Title: TG 16:0_36:2

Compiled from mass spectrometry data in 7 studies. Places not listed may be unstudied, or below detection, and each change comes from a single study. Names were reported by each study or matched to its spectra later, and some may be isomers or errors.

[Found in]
* N/TERT-1 cells (Homo sapiens) [1 study]
* blood serum (Homo sapiens) [1 study]
* blood plasma (Homo sapiens) [1 study]
* breast cancer cell lines (Homo sapiens) [1 study]
* EO771 cells (Mus musculus) [1 study]
* blubber (Tursiops truncatus) [1 study]

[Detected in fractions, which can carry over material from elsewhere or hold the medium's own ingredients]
* BV-2 cells, culture medium (Mus musculus) [1 study]

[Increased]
* acute COVID-19 (at hospital admission) vs healthy controls [EDTA blood plasma of adults]: 1.7× (n=28)